# Plasma lipids in early-stage traumatic osteonecrosis of the femoral head versus healthy adults

Adults who developed osteonecrosis of the femoral head after hip injury gave fasting plasma samples at ARCO stage I or II, before the femoral head collapses. Traumatic osteonecrosis typically follows a femoral neck fracture or dislocation that disrupts the blood supply to the femoral head. Healthy adults seen at routine hospital examinations served as controls. Lipids were profiled by C30 reverse-phase LC-MS/MS in positive ion mode.

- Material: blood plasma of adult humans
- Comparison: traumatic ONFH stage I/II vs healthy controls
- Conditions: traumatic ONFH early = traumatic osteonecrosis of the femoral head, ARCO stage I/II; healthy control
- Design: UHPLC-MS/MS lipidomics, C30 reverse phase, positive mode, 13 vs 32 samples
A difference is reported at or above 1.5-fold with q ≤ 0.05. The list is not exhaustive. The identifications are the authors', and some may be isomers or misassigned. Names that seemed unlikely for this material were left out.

Of 116 compounds compared, 9 were higher and 3 lower in “traumatic ONFH early” than in “healthy control”.

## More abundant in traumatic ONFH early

| metabolite | fold change | consistent replicates |
| --- | --- | --- |
| HexCer 18:1;O2/24:0 | 8.8x | 13/13 |
| Cer 18:0;O2/23:0 | 2.7x | 10/13 |
| Phenylacetylglutamine | 2.3x | 12/13 |
| CAR 3:0 | 2.1x | 12/13 |
| LPC 18:1 | 2x | 10/13 |
| CAR 5:0 | 1.9x | 11/13 |
| LPC P-18:1 | 1.9x | 12/13 |
| PC 16:0_22:4 | 1.7x | 12/13 |
| LPC 22:5 | 1.6x | 11/13 |

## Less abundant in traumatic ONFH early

| metabolite | fold change | consistent replicates |
| --- | --- | --- |
| PE O-18:0/18:2 | 2x | 10/13 |
| LPC 22:6 | 2x | 11/13 |
| Pyroglutamic acid | 1.7x | 11/13 |

HexCer 18:1;O2/24:0 showed the largest change, rising almost ninefold, and a ceramide also rose. The ether phosphatidylethanolamine PE O-18:0/18:2 and the docosahexaenoyl lysophosphatidylcholine LPC 22:6 fell, as did pyroglutamic acid. These patients had a prior hip injury, and patients and controls were recruited by different routes, both of which could affect plasma lipids independently of the osteonecrosis itself.